**JTC801 versus untreated human SW1990 pancreatic cancer cells: negative-mode lipids**

SW1990 pancreatic cancer cells were given 3.5 µM JTC801 for 12 hours and compared with untreated cells. JTC801, an antagonist of the nociceptin/opioid receptor-like 1 receptor, induces alkaliptosis. Alkaliptosis is a pH-dependent form of regulated cell death marked by intracellular alkalinization and impaired lysosomal function. Lipids were profiled by reverse-phase LC-MS/MS in negative mode.

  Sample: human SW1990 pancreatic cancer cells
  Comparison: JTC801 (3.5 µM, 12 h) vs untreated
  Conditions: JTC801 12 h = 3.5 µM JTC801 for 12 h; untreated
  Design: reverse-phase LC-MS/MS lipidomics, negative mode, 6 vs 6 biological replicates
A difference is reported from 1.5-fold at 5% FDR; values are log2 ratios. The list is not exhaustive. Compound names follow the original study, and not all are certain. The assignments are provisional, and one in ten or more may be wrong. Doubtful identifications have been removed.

Of 92 compounds compared, 4 were higher and 6 lower in “JTC801 12 h” than in “untreated”.

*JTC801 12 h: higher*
PI 16:0_16:0: +1.5, 6/6 agree; LPG 18:0: +1.4, 6/6 agree; LPG 16:0: +0.7, 6/6 agree; PC 18:0_20:4: +0.6, 6/6 agree.

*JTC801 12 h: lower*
PA 16:1_18:1: -1.1, 6/6 agree; PE O-16:0_18:1: -0.9, 6/6 agree; PA 16:0_18:1: -0.8, 6/6 agree; PA 16:0_16:0: -0.8, 6/6 agree; LPA 16:0: -0.7, 6/6 agree; PA 18:1_18:2: -0.6, 5/6 agree.

Several phosphatidic acid species and lysophosphatidic acid 16:0 are lower after treatment. Dipalmitoyl phosphatidylinositol and two lysophosphatidylglycerols are higher. Most measured lipids change little, and treated cells are entering a death programme, which may affect membrane turnover broadly. The study describes three independent harvests per condition, so the six replicates per group likely include repeat measurements.